== Dihydrouracil ==

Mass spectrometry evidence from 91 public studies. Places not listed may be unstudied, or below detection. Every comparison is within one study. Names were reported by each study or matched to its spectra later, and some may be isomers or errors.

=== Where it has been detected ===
* feces (Homo sapiens); 10 studies
* feces (Mus musculus); 8 studies
* blood plasma (Homo sapiens); 7 studies
* blood serum (Mus musculus); 5 studies
* urine (Homo sapiens); 4 studies
* blood serum (Homo sapiens); 4 studies
* blood plasma (Mus musculus); 4 studies
* liver (Mus musculus); 4 studies
* colon contents (Mus musculus); 3 studies
* hindgut (Apis mellifera); 1 study
* seedling (Arabidopsis thaliana); 1 study
* root (Arabidopsis thaliana); 1 study
* aerial parts (Arabidopsis thaliana); 1 study
* rumen fluid (Bos grunniens); 1 study
* rumen fluid (Bos taurus); 1 study
* root (Cucurbita pepo); 1 study
* larva (Danio rerio); 1 study
* epidermis (Epinephelus fuscoguttatus x Epinephelus lanceolatus); 1 study
* blood plasma (Equus caballus); 1 study
* cultured cells (Escherichia coli); 1 study
* feces (Felis catus); 1 study
* blood serum (Gallus gallus); 1 study
* saliva (Homo sapiens); 1 study
* colorectal tumor (Homo sapiens); 1 study
* seminal plasma (Homo sapiens); 1 study
* colostrum (Homo sapiens); 1 study
* biliary organoids (Homo sapiens); 1 study
* glioblastoma xenograft (Homo sapiens with Mus musculus); 1 study
* colorectum (Homo sapiens); 1 study
* pancreas (Homo sapiens); 1 study
* duodenal contents (Mus musculus); 1 study
* jejunal contents (Mus musculus); 1 study
* ileal contents (Mus musculus); 1 study
* feces (Mus musculus with Romboutsia ilealis); 1 study
* testis (Mus musculus); 1 study
* heart left ventricle (Mus musculus); 1 study
* gut contents (Mus musculus); 1 study
* fetal serum (Mus musculus); 1 study
* cecal content (Mus musculus); 1 study
* striatum (Mus musculus); 1 study
* brain (Mus musculus); 1 study
* blood plasma (Oryctolagus cuniculus); 1 study
* rumen fluid (Ovis aries); 1 study
* colonic contents (Ovis aries); 1 study
* rumen contents (Ovis aries); 1 study
* cultured cells (Pseudomonas aeruginosa); 1 study
* cecal contents (Rattus norvegicus); 1 study
* colon (Rattus norvegicus); 1 study
* feces (Rattus norvegicus); 1 study
* cultured cells (Salmonella enterica); 1 study
* ovary (Solanum lycopersicum); 1 study
* tuber (Solanum tuberosum); 1 study
* heart (Sus scrofa); 1 study
* leaf (Withania somnifera); 1 study
* hindgut (microbial community with Apis mellifera); 1 study

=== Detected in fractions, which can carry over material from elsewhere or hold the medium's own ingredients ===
* cultured cells, culture medium (Lacticaseibacillus rhamnosus); 1 study
* cultured cells, culture medium (Limosilactobacillus fermentum); 1 study

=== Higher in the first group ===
* conditioned MRS medium of Lacticaseibacillus rhamnosus M2b cultures | uric acid (6400 µmol/L, 48 h) vs MRS medium alone | 8.6× (n=6)
* feces of mice | cefoperazone in drinking water vs clean water | 43× (n=5)
* feces of adult C57BL/6J mice | preventive D-lactate-free probiotic vs none, both with DSS colitis | 4.8× (n=10)
* feces of adult C57BL/6J mice | therapeutic D-lactate-free probiotic vs none, both with DSS colitis | 5.5× (n=10)
* resected lung tissue from patients with early-stage lung adenocarcinoma | early-stage lung adenocarcinoma tumour vs paired normal adjacent tissue | 8.5× (n=65)
* ovaries of Solanum lycopersicum cv. Micro-Tom plants | procera mutant vs wild type, unpollinated, 2 days after anthesis | 2× (n=6)
* ovaries of Solanum lycopersicum cv. Micro-Tom plants | procera mutant vs wild type, unpollinated, 4 days after anthesis | 1.5× (n=6)
* pancreatic tissue from patients with pancreatic ductal adenocarcinoma | PDAC tumor vs non-tumor pancreatic tissue | 1.5× (n=33)
* tubers of greenhouse-grown diploid potato lines | CE3130 scion vs CE3027 scion, both on CE3027 rootstock | 2.2× (n=5)

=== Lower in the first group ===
* intrahepatic biliary organoids derived from liver tissue of children | biliary atresia vs choledochal cyst | 11× (n=5)
* Saccharomyces cerevisiae cells expressing analog-sensitive PKA | 12 h after re-feeding vs day 6 stationary phase, control | 13× (n=4)
* Salmonella enterica serovar Typhimurium CICC21484 cells grown in LB to exponential phase | sarafloxacin-resistant vs susceptible strain evolved from the same parent | 2.1× (n=6)
* whole zebrafish larvae at 4 days post fertilization | glo1/akr1a1a double knockout vs wild type | 20× (n=4)
* ovaries of Solanum lycopersicum cv. Micro-Tom plants | procera mutant vs wild type, at anthesis | 4.6× (n=6)
* tubers of greenhouse-grown diploid potato lines | late-maturing CE3027 vs early-maturing CE3130, both not grafted | 2.6× (n=5)
* tubers of greenhouse-grown diploid potato lines | CE3027 scion vs CE3130 scion, both on CE3130 rootstock | 2.9× (n=5)

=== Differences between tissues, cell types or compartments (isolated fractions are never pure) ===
* Mus musculus | colonic vs duodenal contents, control mice | 1.8× higher (n=6)